Title: TG 18:1_32:1

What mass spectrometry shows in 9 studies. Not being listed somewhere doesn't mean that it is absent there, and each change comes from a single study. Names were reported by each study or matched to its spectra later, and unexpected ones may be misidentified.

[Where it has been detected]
  N/TERT-1 cells (Homo sapiens)  1 study
  786-O xenograft tumor (Homo sapiens with Mus musculus)  1 study
  lung (Homo sapiens)  1 study
  blood serum (Homo sapiens)  1 study
  blood plasma (Homo sapiens)  1 study
  breast cancer cell lines (Homo sapiens)  1 study
  EO771 cells (Mus musculus)  1 study
  blubber (Tursiops truncatus)  1 study

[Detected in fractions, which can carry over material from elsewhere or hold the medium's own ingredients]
  BV-2 cells, culture medium (Mus musculus)  1 study

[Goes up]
  mouse EO771 breast cancer cells | palmitoleic acid (5 µM, 2 days) vs DMSO | 3.8x (n=3)